== Lipids detected in abdominal subcutaneous fat of wild-type Wuzhishan pigs by negative-ion LC-MS ==

Abdominal subcutaneous fat was taken from 11-month-old female Wuzhishan pigs, a Chinese miniature breed, after a 24-hour fast. These wild-type animals were the controls in a study of pigs lacking both apolipoprotein E and the LDL receptor. Lipids were extracted with methyl tert-butyl ether and separated on a C30 reversed-phase column. Negative-ion mode favours free fatty acids, lysophospholipids and ceramides, while triacylglycerols, the bulk of adipocyte lipid, respond weakly in this mode.

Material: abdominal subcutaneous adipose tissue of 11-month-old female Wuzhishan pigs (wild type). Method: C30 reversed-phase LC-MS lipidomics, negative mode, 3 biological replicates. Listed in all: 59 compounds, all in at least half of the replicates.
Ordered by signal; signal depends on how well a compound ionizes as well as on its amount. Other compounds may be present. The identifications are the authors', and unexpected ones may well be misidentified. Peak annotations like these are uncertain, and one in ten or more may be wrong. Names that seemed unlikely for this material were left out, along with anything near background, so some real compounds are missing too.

Oleic acid; TG 18:0_18:1_18:1; Arachidonic acid; Docosapentaenoic acid; Stearic acid; LPE 20:4; LPC 18:2; FA 20:2; Palmitic acid; Cer 18:1;O2/16:0; MG 18:0; Gondoic acid; LPE 18:1; Adrenic acid; Cer 18:1;O2/24:0; DG 18:1_18:1; LPC 18:1; MG 16:0; PE P-18:1/22:6; Cholesterol sulfate.
LPC 16:0; Cer 18:1;O2/22:0; DG 16:1_18:1; PE P-18:0/20:5; DG 18:1_18:2; LPC 20:4; Cer 18:1;O2/18:0; Cer 18:1;O2/23:0; DG 16:0_18:0; Cer 18:1;O2/20:0; Gb3 18:1;O2/16:0; Palmitoleic acid; HexCer 18:1;O2/16:0; GM3 18:1;O2/16:0; DG 18:0_18:0; DG 18:0_18:1; PE P-18:0_20:4; PE P-18:0/22:6; Cer 18:0;O2/16:0; LPE 22:4.
Dihomo-gamma-linolenic acid; LPI 20:4; LPE 16:0; LPE P-16:0; LPC 20:3; PE P-16:0/16:1; PE 16:0_22:6; Docosahexaenoic acid; PS 18:1_22:6; Cer 18:0;O2/22:0; FA 24:1; LPC 16:1; LPC 22:5; LPE 16:1; Myristic acid; Behenic acid; CAR 18:1: found in 2 of 3; CAR 16:0: found in 2 of 3; Palmitoylethanolamide.

Free oleic acid gives by far the strongest signal, followed by a stearoyl-dioleoyl triacylglycerol and arachidonic acid. Ceramides with saturated 16- to 24-carbon acyl chains form a recurring series. Signal intensities depend strongly on how well each class ionizes, so they cannot be compared directly across lipid classes.